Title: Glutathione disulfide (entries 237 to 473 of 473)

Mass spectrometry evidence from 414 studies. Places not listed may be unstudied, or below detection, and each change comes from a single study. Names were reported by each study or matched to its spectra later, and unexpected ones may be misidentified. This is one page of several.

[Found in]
oral squamous cell carcinoma (Mus musculus)	1 study
femur (Mus musculus)	1 study
heart left ventricle (Mus musculus)	1 study
hepatocellular carcinoma (Mus musculus)	1 study
mammary tumor (Mus musculus)	1 study
jejunum (Mus musculus)	1 study
medial prefrontal cortex (Mus musculus)	1 study
BV-2 cells (Mus musculus)	1 study
frontal lobe (Mus musculus)	1 study
4T1 tumor (Mus musculus)	1 study
colon (Mus musculus)	1 study
MSIE cells (Mus musculus)	1 study
MC3T3-E1 cells (Mus musculus)	1 study
colorectal tumor (Mus musculus)	1 study
proximal tubular epithelial cells (Mus musculus)	1 study
J2 macrophages (Mus musculus)	1 study
J2 macrophages (Mus musculus with Cowpox virus)	1 study
NIH-3T3 cells (Mus musculus)	1 study
heart ventricle (Mus musculus)	1 study
lens (Mus musculus)	1 study
lens fiber cells (Mus musculus)	1 study
epididymal white adipose tissue (Mus musculus)	1 study
skeletal muscle (Mus musculus)	1 study
visceral white adipose tissue (Mus musculus)	1 study
CD8-positive T cells (Mus musculus)	1 study
embryonic stem cells (Mus musculus)	1 study
prostate (Mus musculus)	1 study
fetal serum (Mus musculus)	1 study
entorhinal cortex (Mus musculus)	1 study
primary visual cortex (Mus musculus)	1 study
embryonic fibroblasts (Mus musculus)	1 study
peritoneal macrophages (Mus musculus)	1 study
renal medulla (Mus musculus)	1 study
macrophages (Mus musculus)	1 study
striatum (Mus musculus)	1 study
bone marrow stromal cells (Mus musculus)	1 study
bone marrow monocytes (Mus musculus)	1 study
testis (Mus musculus)	1 study
Hoxb8-ER immortalized myeloid progenitors (Mus musculus)	1 study
leaf (Nicotiana benthamiana)	1 study
cultured cells (Nostoc sp.)	1 study
longissimus dorsi muscle (Oryctolagus cuniculus)	1 study
abdominal aorta (Oryctolagus cuniculus)	1 study
rhizome (Paris fargesii)	1 study
rhizome (Paris forrestii)	1 study
rhizome (Paris polyphylla)	1 study
rhizome (Paris polyphylla var. yunnanensis)	1 study
cultured cells (Pasteurella multocida)	1 study
mycelium (Penicillium italicum)	1 study
root (Peucedanum praeruptorum)	1 study
stem (Peucedanum praeruptorum)	1 study
flower (Peucedanum praeruptorum)	1 study
fruit (Peucedanum praeruptorum)	1 study
root (Piper sarmentosum)	1 study
hemolymph (Plagiodera versicolora)	1 study
fruiting body (Pleurotus geesteranus)	1 study
cultured cells (Prochlorococcus marinus)	1 study
root (Prunus mume with Prunus persica)	1 study
root (Prunus mume)	1 study
cultured cells (Prymnesium polylepis)	1 study
cultured cells (Pseudo-nitzschia multistriata)	1 study
cultured cells (Pseudomonas aeruginosa)	1 study
cultured cells (Pseudomonas umsongensis)	1 study
brain (Rattus norvegicus)	1 study
colon (Rattus norvegicus)	1 study
blood serum (Rattus norvegicus)	1 study
lung (Rattus norvegicus)	1 study
myocardium (Rattus norvegicus)	1 study
left ventricle (Rattus norvegicus)	1 study
INS-1 cells (Rattus norvegicus)	1 study
hepatocytes (Rattus norvegicus)	1 study
NRK-49F cells (Rattus norvegicus)	1 study
bark (Salix integra)	1 study
bark (Salix miyabeana)	1 study
flower (Salix songarica)	1 study
leaf (Salix songarica)	1 study
bark (Salix × jiangsuensis)	1 study
intestine (Seriola dumerili)	1 study
liver (Silurus meridionalis)	1 study
leaf (Solanum habrochaites)	1 study
glandular trichome (Solanum habrochaites)	1 study
root tip (Solanum lycopersicum)	1 study
glandular trichome (Solanum lycopersicum)	1 study
tuber (Solanum tuberosum)	1 study
shoot (Solanum tuberosum)	1 study
leaf (Solanum tuberosum with Phytophthora infestans)	1 study
seed (Sorghum bicolor)	1 study
root (Sorghum bicolor)	1 study
whole plant (Spirodela polyrhiza)	1 study
cultured cells (Streptococcus pneumoniae)	1 study
cultured cells (Sulfitobacter sp.)	1 study
oocytes (Sus scrofa)	1 study
jejunum (Sus scrofa)	1 study
longissimus dorsi muscle (Sus scrofa)	1 study
cultured cells (Synechococcus sp.)	1 study
cultured cells (Thalassiosira pseudonana)	1 study
larva (Thitarodes xiaojinensis with Ophiocordyceps sinensis)	1 study
fruiting body (Tremella fuciformis)	1 study
anther (Triticum aestivum with Fusarium graminearum)	1 study
leaf (Triticum aestivum)	1 study
grain (Triticum aestivum)	1 study
mycelium (Verticillium dahliae)	1 study
seed (Vicia faba)	1 study
cultured cells (Yarrowia lipolytica)	1 study
leaf (Zea mays)	1 study
pasture forage (microbial community)	1 study
cultured cells (microbial community)	1 study
compost (microbial community with Agaricus bisporus)	1 study
supragingival dental plaque (microbial community with Homo sapiens)	1 study
lake water (microbial community)	1 study
hindgut (microbial community with Bombus terrestris)	1 study

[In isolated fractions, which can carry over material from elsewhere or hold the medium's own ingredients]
cultured cells, extracellular vesicles (Alicyclobacillus acidoterrestris)	1 study
cultured cells, culture medium (Aspergillus fumigatus)	1 study
cultured cells, culture medium (Enterococcus faecium)	1 study
culture medium (Escherichia coli)	1 study
cultured cells, culture medium (Escherichia coli)	1 study
seawater, dissolved metabolites (Gorgonia ventalina)	1 study
glioblastoma stem cells, culture medium (Homo sapiens)	1 study
glioblastoma stem cells, culture medium (Homo sapiens with Rattus norvegicus)	1 study
red blood cells, erythrocytes (Homo sapiens)	1 study
cultured cells, culture medium (Micromonas pusilla)	1 study
proximal colon, mucus (Mus musculus)	1 study
mid colon, mucus (Mus musculus)	1 study
distal colon, mucus (Mus musculus)	1 study
MSIE cells, culture medium (Mus musculus)	1 study
seawater, dissolved metabolites (Plexaura homomalla)	1 study
seawater, dissolved metabolites (Porites astreoides)	1 study
seawater, dissolved metabolites (Pseudodiploria strigosa)	1 study
seawater, dissolved metabolites (Ramicrusta textilis)	1 study
brain organoids, culture medium (Rattus norvegicus)	1 study
seawater, dissolved metabolites (Siderastrea siderea)	1 study
sponge-associated seawater, dissolved organic matter (microbial community with Agelas sp.)	1 study
sponge-associated seawater, dissolved organic matter (microbial community with Ircinia strobilina)	1 study
sponge-associated seawater, dissolved organic matter (microbial community with Niphates digitalis)	1 study
sponge-associated seawater, dissolved organic matter (microbial community with Verongula rigida)	1 study
sponge-associated seawater, dissolved organic matter (microbial community with Xestospongia muta)	1 study
seawater, dissolved metabolites (microbial community)	1 study
coral reef seawater, dissolved organic matter (microbial community)	1 study

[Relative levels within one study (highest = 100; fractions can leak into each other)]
Homo sapiens: red blood cells 100, blood 17, blood plasma 1
Homo sapiens: red blood cells 100, blood 66, blood plasma 1

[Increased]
high-fat diet vs control diet, both wild type, in blood serum of 24-week-old FVB mice: 2.3x (n=6)
high-fat diet vs control diet, both Hi-MYC, in blood serum of 24-week-old FVB mice: 2.5x (n=6)
200 µM resveratrol (4 h) vs untreated, in myotubes differentiated in culture from mouse C2C12 myoblasts: 2.2x (n=3)
blue-light exposure vs control, in human corneal epithelial cells: 1.8x (n=6)
pvdA deletion vs wild type, both grown with 2.0 mg/L cadmium, in cells of Pseudomonas umsongensis strain CR14: 2.2x (n=6)
high light vs normal light, wild type, in Chlamydomonas reinhardtii cells: 2.2x (n=4)
high light vs normal light, vip1-1 mutant, in Chlamydomonas reinhardtii cells: 2.7x (n=4)
ASN2 deletion vs wild type, in Candida glabrata cells cultured in DMEM for 3 h: 5.4x (n=6)
0.03% glucose vs 2% glucose, in Schizosaccharomyces pombe 972 h- cells grown in EMM2 minimal medium: 3.7x (n=3)
0.04% glucose vs 2% glucose, in Schizosaccharomyces pombe 972 h- cells grown in EMM2 minimal medium: 4.8x (n=3)
0.08% glucose vs 2% glucose, in Schizosaccharomyces pombe 972 h- cells grown in EMM2 minimal medium: 3.6x (n=3)
0.1% glucose vs 2% glucose, in Schizosaccharomyces pombe 972 h- cells grown in EMM2 minimal medium: 2.7x (n=3)
zinc stress vs untreated, in Streptococcus pneumoniae D39 cells grown in chemically defined medium: 3.2x (n=6)
spxB mutant vs wild type, in Streptococcus pneumoniae D39 cells grown in chemically defined medium: 3.7x (n=6)
50 vs 30 days after pollination, in embryos of developing Juglans mandshurica fruit: 3x (n=3)
20 days post amputation (medium blastema) vs uninjured limb, in distal forelimb tissue (1 mm) of juvenile axolotls: 2.6x (n=3)
hd4 mutant vs wild type, in dehusked grain of Hassawi red rice (Oryza sativa): 2.3x (n=3)
noon (12:00) vs night (2:00) sampling, in planktonic microbiome from Lake Taihu surface water collected on 0.7 µm glass-fibre filters: 3.1x (n=4)
P. infestans 96 hpi vs before inoculation, susceptible cultivar Favorita, in leaves of potato (Solanum tuberosum) plantlets: 2.1x (n=6)
freezing at -4 °C vs 8 °C, Zhejiang cultivar, in leaves of Kandelia obovata seedlings: 41x (n=6)
northern Zhejiang vs southern Fujian cultivar, both frozen at -4 °C, in leaves of Kandelia obovata seedlings: 4.3x (n=6)
postnatal day 3 vs embryonic day 18, in lenses of wild-type C57BL/6J mice: 1.7x (n=4)
tetracycline vs saline, in liver of male ICR mice: 1.7x (n=7)
carbon tetrachloride-induced acute liver injury vs olive oil control, in liver of male C57BL/6J mice: 1.7x (n=7)
sodium butyrate (5 g/L, 1 week) vs untreated, both Scgn knockout, in medial prefrontal cortex of adult male C57BL/6J mice: 1.6x (n=6)
PDAC tumor vs non-tumor pancreatic tissue, in pancreatic tissue from patients with pancreatic ductal adenocarcinoma: 2.2x (n=33)
KMT9α siRNA knockdown vs control siRNA (72 h), in human PC-3M prostate cancer cells: 1.6x (n=6)
AOAA (250 µM, 24 h) vs untreated, both infected with H. pylori, in mouse RAW 264.7 macrophage cells: 4x (n=6)
rsl2 rsl4 double mutant vs wild type Col-0, in roots of soil-grown Arabidopsis thaliana plants: 2.2x (n=3)
200 mM NaCl vs water (1 day), in roots of Cucurbita pepo cv. Xinhu 105 seedlings: 2.3x (n=3)
elderly vs young adults, in urine of healthy adults: 3.7x (n=13)

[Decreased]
10 mM lactic acid vs control medium (12 days), in human T cells expanded in culture from peripheral blood mononuclear cells after anti-CD3/CD28 activation: 1.9x (n=4)
elderly vs young adults, in blood plasma from human donors: 2.3x (n=15)
4 h time-restricted feeding (fasted overnight) vs ad libitum feeding (not fasted), in blood serum of 87-week-old female C57BL/6J mice: 1.7x (n=7)
nano-granulated zoledronate (24 h) vs PBS, in bone marrow-derived dendritic cells differentiated with GM-CSF from C57BL/6 mice: 1.9x (n=5)
middle cerebral artery occlusion stroke vs sham surgery, in brain of rats: 4.7x (n=6)
Peptostreptococcus stomatis vs no bacterial intervention, in colorectal tumours of AOM/DSS-treated female C57BL/6J mice: 3.3x (n=3)
14-day nutrient starvation vs 24 h growth, wild type, in Chlamydomonas reinhardtii cells: 3.6x (n=5)
14-day nutrient starvation vs 24 h growth, vip1-1 mutant, in Chlamydomonas reinhardtii cells: 18x (n=5)
vip1-1 mutant vs wild type, both after 14-day nutrient starvation, in Chlamydomonas reinhardtii cells: 3.6x (n=5)
low florfenicol vs none, both with PLA microplastics, in Auxenochlorella pyrenoidosa cells from 60-day co-cultures with lake-water bacteria: 2.5x (n=3)
1 mM L-asparagine vs unsupplemented, both ASN2 deletion, in Candida glabrata cells cultured in DMEM for 3 h: 5.2x (n=6)
nitrogen stress vs nutrient replete, in cultured cells of the coccolithophore Gephyrocapsa oceanica RCC1303: 1.7x (n=3)
nitrogen stress vs nutrient replete, in cultured cells of the raphidophyte Heterosigma akashiwo CCMP2393: 6x (n=3)
nitrogen stress vs nutrient replete, in cultured cells of the haptophyte Prymnesium (Chrysochromulina) polylepis CCMP1757: 3x (n=3)
manganese stress vs untreated, in Streptococcus pneumoniae D39 cells grown in chemically defined medium: 3.2x (n=6)
fumarate vs glucose as carbon source, in Escherichia coli K-12 cells grown in shake flasks: 2.7x (n=3)
stationary phase (1 d) vs exponential phase, on glucose, in Escherichia coli K-12 cells grown in shake flasks: 13x (n=3)
stationary phase (3 d) vs exponential phase, on glucose, in Escherichia coli K-12 cells grown in shake flasks: 160x (n=3)
cobalamin limitation vs cobalamin replete, both under low light, in cultures of the diatom Thalassiosira pseudonana CCMP1335: 2.7x (n=3)
cobalamin limitation vs cobalamin replete, both under saturating light, in cultures of the diatom Thalassiosira pseudonana CCMP1335: 2x (n=3)
sarafloxacin-resistant vs susceptible strain evolved from the same parent, in Salmonella enterica serovar Typhimurium CICC21484 cells grown in LB to exponential phase: 2.1x (n=6)
maternal AgTL2 knockdown vs dsGFP control, embryos at 36-38 h after laying, in embryos laid by blood-fed Anopheles gambiae females: 2.5x (n=3)
Pkm2 knockout (4-hydroxytamoxifen-induced Cre-ER) vs wild type, in immortalized mouse embryonic fibroblasts (Pkm2 floxed, Cre-ER): 1.6x (n=4)
0.2 µM DZNep (4 days) vs DMSO, in human erythroblasts differentiated in culture from cord blood CD34+ cells: 2.7x (n=3)
6 days post amputation vs uninjured limb, in distal forelimb tissue (1 mm) of juvenile axolotls: 2.7x (n=3)
multiplex Hd2/Hd4/Hd5/GS3/GN1a/Sd1 mutant vs wild type, in dehusked grain of Hassawi red rice (Oryza sativa): 2.2x (n=3)
myocardial ischemia-reperfusion (infarct border zone) vs sham, in left ventricular myocardium of male C57BL/6J mice: 2x (n=8)
3-bromopyruvate (2 h) vs water vehicle, in human Hep-G2 hepatoblastoma cells: 5.6x (n=4)
phenanthrene-9,10-dione (2 h) vs DMSO vehicle, in human Hep-G2 hepatoblastoma cells: 1.8x (n=4)
FCCP (2 h) vs DMSO vehicle, in human Hep-G2 hepatoblastoma cells: 4.3x (n=4)
menadione (2 h) vs DMSO vehicle, in human Hep-G2 hepatoblastoma cells: 2.2x (n=4)
mevastatin (2 h) vs DMSO vehicle, in human Hep-G2 hepatoblastoma cells: 1.6x (n=4)
P. infestans 96 hpi vs before inoculation, resistant cultivar Ziyun No.1, in leaves of potato (Solanum tuberosum) plantlets: 2.2x (n=6)
P. syringae DC3000 vs mock (72 h), wild type Col-0, in leaves of 5-week-old Arabidopsis thaliana plants (Col-0 background): 1.5x (n=4)
P. syringae DC3000 vs mock (72 h), med18 mutant, in leaves of 5-week-old Arabidopsis thaliana plants (Col-0 background): 2.7x (n=4)
P. syringae DC3000 vs mock (24 h), cdk8 mutant, in leaves of 5-week-old Arabidopsis thaliana plants (Col-0 background): 2.1x (n=4)
P. syringae DC3000 vs mock (72 h), cdk8 mutant, in leaves of 5-week-old Arabidopsis thaliana plants (Col-0 background): 1.5x (n=4)
heat stress (39 °C, 10 h/day, 7 days) vs normal temperature, both with saline gavage, in liver of 8-week-old Kunming mice: 4x (n=3)
mild to moderate hepatic steatosis vs healthy liver, in liver of 90-week-old Rhode Island Red hens: 2x (n=7)
2 mM butyrate (2 days) vs untreated, in culture medium (<3 kDa fraction) of immortalized mouse small intestinal epithelial (MSIE) cells: 1.7x (n=4)
antibody staining plus FACS sorting vs direct pelleting, in thioglycollate-elicited peritoneal macrophages from C57BL/6 mice: 4x (n=5)
embryonic day 19.5 vs 15.5, in placenta of mouse embryos in late gestation: 2.1x (n=6)
Hi-MYC vs wild type, both on control diet, in dorsolateral prostate lobes of 24-week-old FVB mice: 44x (n=6)
LPS (1 µg/ml, 24 h) vs vehicle, in mouse RAW 264.7 macrophage cells: 2.1x (n=7)
DMXAA (6 h) vs unstimulated, in mouse RAW 264.7 macrophage cells: 1.9x (n=3)
DMXAA (16 h) vs unstimulated, in mouse RAW 264.7 macrophage cells: 1.7x (n=3)
H. pylori PMSS1 infection vs uninfected, in mouse RAW 264.7 macrophage cells: 23x (n=4)
hydrogen-rich water vs water, both with 200 mM NaCl (1 day), in roots of Cucurbita pepo cv. Xinhu 105 seedlings: 1.7x (n=3)
fruiting vs vegetative stage (root), in roots of Peucedanum praeruptorum plants: 10x (n=3)
glutinous cultivar GJH1 vs non-glutinous cultivar BTx623, in developing grains of Sorghum bicolor 32 days after flowering: 5x (n=3)
cultivar Hopi Red Dye vs Golden Giant, in mature grains of Amaranthus cruentus: 1.8x (n=3)
2-day recovery after heat vs unstressed control, in whole 11-day-old Arabidopsis thaliana Col-0 seedlings grown on agar plates: 11x (n=3)
embryonic day 27 vs embryonic day 21, in skin of female Yulin black duck embryos: 9.4x (n=6)
flowering vs vegetative stage (stem), in stems of Peucedanum praeruptorum plants: 6.9x (n=3)
fruiting vs vegetative stage (stem), in stems of Peucedanum praeruptorum plants: 23x (n=3)
120 d storage at 5 °C vs at harvest, in taproots of greenhouse-grown sugarbeet (Beta vulgaris) plants: 8.3x (n=6)
120 d storage at 12 °C vs at harvest, in taproots of greenhouse-grown sugarbeet (Beta vulgaris) plants: 16x (n=6)

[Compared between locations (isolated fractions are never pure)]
plasma vs whole blood, in Homo sapiens: 850x lower (n=4)
liver vs dorsal skin, both after ethanol alone, in Mus musculus: 4.6x higher (n=3)
red blood cells vs plasma, after 10 h fasting, in Homo sapiens: 850x higher (n=4)
red blood cells vs plasma, in Homo sapiens: 240x higher (n=3)
red blood cell fraction vs plasma, in Homo sapiens: 1200x higher (n=4)
renal medulla vs renal cortex, wild type, in Mus musculus: 7.3x higher (n=11)
root vs leaf, vegetative stage, in Peucedanum praeruptorum: 70x higher (n=3)
stem vs leaf, vegetative stage, in Peucedanum praeruptorum: 38x higher (n=3)
striatum vs cortex, saline controls, in Rattus norvegicus: 2x lower (n=5)